Title: Small molecules in wild-type Aeromonas veronii C4 cells by HILIC LC-MS

Wild-type cells of Aeromonas veronii C4, a Gram-negative fish and human pathogen, were grown for 20 hours, harvested, and extracted with cold methanol, acetonitrile and water. The polar extracts were profiled by untargeted hydrophilic-interaction liquid chromatography coupled to a quadrupole time-of-flight mass spectrometer. Metabolites were named by matching tandem spectra to an in-house library. Intensities from an untargeted survey reflect ionization efficiency as well as abundance, so the ranking is only a rough guide to amount.

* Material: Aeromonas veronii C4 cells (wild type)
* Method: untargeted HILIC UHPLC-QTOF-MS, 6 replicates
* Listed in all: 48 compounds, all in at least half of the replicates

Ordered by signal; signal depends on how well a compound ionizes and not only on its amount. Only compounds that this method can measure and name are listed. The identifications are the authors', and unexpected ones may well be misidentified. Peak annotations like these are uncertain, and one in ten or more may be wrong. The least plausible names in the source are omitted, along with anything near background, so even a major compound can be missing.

* Hypoxanthine
* 5'-Methylthioadenosine
* Adenosine
* Inosine
* Adenine
* Guanosine
* Uridine
* Proline
* Leucine
* CMP
* Anthranilic acid
* Glycerophosphoethanolamine
* LPE 16:0
* Val-Thr
* N-Acetylputrescine
* Val-Ile
* Cytidine
* Phenylalanine
* Deoxyadenosine
* Ile-Arg
* Val-Arg
* Glutamic acid
* Ile-Ile
* Pantothenic acid
* Arg-Gln
* Arg-Glu
* Thymine
* Arg-Ala
* Deoxyinosine
* Val-Phe
* Val-Ala
* Ile-Met
* Val-Val
* Phe-Arg
* Xanthine
* Leu-Trp
* Ile-Asn
* Ile-Thr
* Pro-Glu
* Val-Met
* UMP
* Citrulline
* Phe-Tyr
* Ala-Glu
* UDP
* Phe-Glu
* His-Glu
* Acetyl-CoA

Purine bases and nucleosides lead the list, with hypoxanthine, 5'-methylthioadenosine, adenosine, inosine, adenine and guanosine well ahead of everything else. Many short dipeptides are also detected, alongside free amino acids, nucleotides such as CMP, UMP and UDP, and phospholipid-derived glycerophosphoethanolamine and LPE 16:0.